# Tetrahydrocortisone glucuronide

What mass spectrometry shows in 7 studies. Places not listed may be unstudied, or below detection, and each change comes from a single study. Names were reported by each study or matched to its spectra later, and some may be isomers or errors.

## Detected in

  blood plasma (Homo sapiens): 5 studies
  blood serum (Homo sapiens): 2 studies
  urine (Homo sapiens): 1 study

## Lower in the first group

  endurance athletes vs untrained men, at rest — venous blood serum of healthy adult men — 2.2x (n=7)
  natural bodybuilders vs untrained men, at rest — venous blood serum of healthy adult men — 2.1x (n=7)